PE 42:5

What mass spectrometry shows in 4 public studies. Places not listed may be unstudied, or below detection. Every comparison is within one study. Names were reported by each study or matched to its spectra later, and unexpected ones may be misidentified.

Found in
* heart left ventricle (Homo sapiens) | 1 study
* neuroblastoma PDX-derived organoid cells (Homo sapiens) | 1 study
* esophageal squamous cell carcinoma cells (Homo sapiens) | 1 study
* heart (Mus musculus) | 1 study

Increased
* nicotinamide riboside chow (8 weeks) vs control chow, Taz knockout, in heart of mice: 2.3× (n=6)